Short-chain and medium-chain fatty acids in the striatum of control wild-type mice

Striatum was dissected from adult male wild-type C57BL/6J mice that had been given a plain jelly every two days for 84 days, serving as the untreated control in a study of a Lactiplantibacillus plantarum probiotic. A targeted GC-MS panel quantified short-chain fatty acids, which are largely made by gut microbes, together with some medium-chain fatty acids.

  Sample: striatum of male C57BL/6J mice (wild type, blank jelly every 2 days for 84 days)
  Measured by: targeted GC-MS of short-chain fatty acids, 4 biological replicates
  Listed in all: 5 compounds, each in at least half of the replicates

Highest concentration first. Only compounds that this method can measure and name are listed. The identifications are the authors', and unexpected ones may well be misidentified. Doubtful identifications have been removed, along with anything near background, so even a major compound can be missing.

Acetic acid; Propionic acid; Caproic acid; Caprylic acid; Heptanoic acid.

Acetic acid dominates the measured panel. Propionic, caproic, caprylic and heptanoic acid follow, each at a small fraction of the acetate level.